## Metabolites of human MCF-7 breast cancer cells [1-177 of 533]

MCF-7 is an oestrogen-receptor-positive human breast cancer cell line. The cells were grown in DMEM with fetal bovine serum, washed in cold PBS and extracted with methanol. The extracts went through a broad untargeted panel covering amino acids, central carbon intermediates, nucleotides and lipids.

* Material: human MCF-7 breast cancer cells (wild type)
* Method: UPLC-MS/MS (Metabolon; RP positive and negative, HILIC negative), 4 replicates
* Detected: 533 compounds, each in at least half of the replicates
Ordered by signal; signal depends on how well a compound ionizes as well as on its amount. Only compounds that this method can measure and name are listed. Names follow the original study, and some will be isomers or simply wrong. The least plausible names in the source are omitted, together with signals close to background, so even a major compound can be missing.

1. Glutamine
2. Glutamic acid
3. Proline
4. Threonine
5. Creatine
6. Valine
7. Glycerophosphocholine
8. Isoleucine
9. Malic acid
10. Phenylalanine
11. Leucine
12. Oleic acid or Vaccenic acid
13. Palmitic acid
14. Lactic acid
15. Alanine
16. Methionine
17. Aspartic acid
18. PC 16:0_18:1
19. Glutathione
20. Glycine
21. PC 16:0_16:1 (tentative)
22. Tyrosine
23. Stearic acid
24. Arginine
25. Phosphate
26. Cholesterol
27. AMP
28. Choline
29. Lysine
30. Tryptophan
31. CAR 2:0
32. PC 18:1_18:1
33. Erythronic acid (tentative)
34. Succinic acid
35. Palmitoleic acid
36. PE 18:1_18:1
37. Pantothenic acid
38. PC 18:0_18:1
39. Carnitine
40. Phosphocholine
41. CAR 4:0
42. PE 18:0_18:1
43. Myristic acid
44. Pyroglutamic acid
45. Betaine
46. Cystathionine
47. Glycerophosphoethanolamine
48. PC 18:0_18:2 (tentative)
49. Serine
50. SM 34:1;O2
51. CAR 3:0
52. SM 18:1;O2/24:1 or SM 18:2;O2/24:0 (tentative)
53. Deoxycarnitine
54. PE 16:1_18:1 (tentative)
55. Asparagine
56. UDP-N-acetylglucosamine or UDP-N-acetylgalactosamine
57. PE 18:0_20:4
58. trans-4-Hydroxyproline
59. Nicotinamide
60. PC 14:0_16:0
61. PE 16:0_18:1
62. PS 18:0_18:1
63. Cer 18:1;O2/16:0
64. LPC 16:0
65. LPC 18:1
66. Ethylmalonic acid
67. UMP
68. PE 18:1_20:4 (tentative)
69. 3-Hydroxy-3-methylglutaric acid
70. PC 16:0_20:4
71. Inosine
72. myo-Inositol
73. 5-Aminovaleric acid betaine
74. DG 18:1_18:1 (tentative)
75. PC 16:0_16:0
76. LPE 18:0
77. Fumaric acid
78. Hypotaurine
79. Hypoxanthine
80. SM 18:0;O2/16:0 (tentative)
81. N-Acetylserine
82. FA 20:1
83. DG 16:0_18:1 (tentative)
84. Arachidonic acid
85. Cytidine
86. PI 18:0_18:1 (tentative)
87. N-Acetylputrescine
88. 1-Methylhistidine
89. DG 16:1_18:1 (tentative)
90. Guanine
91. Histidine
92. GMP
93. 5'-Methylthioadenosine
94. PI 16:0_18:1 (tentative)
95. Gluconic acid
96. Uridine
97. Taurine
98. LPC 18:0
99. PI 18:1_18:1
100. Creatinine
101. 4-Hydroxyphenyllactic acid
102. LPE 18:1
103. PC 18:1_22:6 (tentative)
104. PS 18:1_18:1
105. 2-Oxoglutaric acid
106. HexCer 18:1;O2/16:0
107. PE 18:1_18:2 (tentative)
108. PC 16:0_22:6
109. PE 16:0_20:4 (tentative)
110. 3-Methyl-2-oxovaleric acid
111. beta-Alanine
112. PI 18:0_20:4
113. 5-Aminopentanoic acid
114. Fructose 6-phosphate
115. PC 14:0_20:4 (tentative)
116. Ketoleucine
117. Cysteine
118. Linoleic acid
119. N-Acetylaspartic acid
120. PC 16:0_18:0
121. SM 18:2;O2/16:0 or SM 18:1;O2/16:1 (tentative)
122. Sphingosine
123. DG 14:0_18:1 or DG 16:0_16:1 (tentative)
124. SM 18:1;O2/14:0 or SM 16:1;O2/16:0 (tentative)
125. ADMA or SDMA
126. PE 16:1_16:1 (tentative)
127. LacCer 18:1;O2/16:0
128. 3-Methyl-2-oxobutanoic acid
129. LPC 16:1 (tentative)
130. SM 33:1;O2 (tentative)
131. PC 18:0_20:4
132. PG 16:0_18:1
133. HexCer 18:1;O2/24:1 (tentative)
134. Glyceric acid
135. Docosahexaenoic acid
136. CMP
137. SM 18:1;O2/24:0
138. Thiamine
139. Uracil
140. PI 16:1_18:1 (tentative)
141. LPE 16:0
142. SM 41:2;O2 (tentative)
143. LacCer 18:1;O2/24:1 (tentative)
144. UDP-glucuronic acid
145. MG 16:0
146. Spermidine
147. PS 18:0_18:2
148. Ribonic acid
149. Adenosine
150. Pyridoxine
151. Citrulline
152. CAR 16:0
153. CAR 5:0
154. CDP-choline
155. Guanosine
156. Ornithine
157. HexCer 18:1;O2/24:1;OH (tentative)
158. Pyridoxal
159. Gulonic acid (tentative)
160. SM 18:1;O2/22:0 (tentative)
161. Pentadecanoic acid
162. Glycerophosphoglycerol
163. SM 42:3;O2 (tentative)
164. FA 22:5
165. N6,N6,N6-Trimethyllysine
166. FA 17:1
167. beta-Citrylglutamic acid
168. N-Acetylglutamine
169. NAD+
170. N-Acetylalanine
171. PI 18:0_18:2
172. FA 22:4
173. Citric acid
174. Putrescine
175. CAR 18:1
176. PE 18:1_22:6 (tentative)
177. S-Adenosylmethionine

Free amino acids lead the list, with glutamine, glutamate and proline highest, followed by threonine, creatine and valine. Abundant membrane phosphatidylcholines such as PC 16:0_18:1 and free fatty acids such as palmitate and oleate are also near the top.